## Nonanoylcarnitine

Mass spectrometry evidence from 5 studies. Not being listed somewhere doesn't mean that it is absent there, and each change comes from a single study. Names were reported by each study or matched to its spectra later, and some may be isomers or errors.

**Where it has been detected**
blood serum (Homo sapiens): 2 studies
blood plasma (Homo sapiens): 2 studies
intestinal contents (Cyprinus carpio): 1 study

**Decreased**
chronic hepatitis B immune tolerant phase vs healthy [human blood serum]: 3.4× (n=18)
chronic hepatitis B inactive carrier phase vs healthy [human blood serum]: 2.5× (n=18)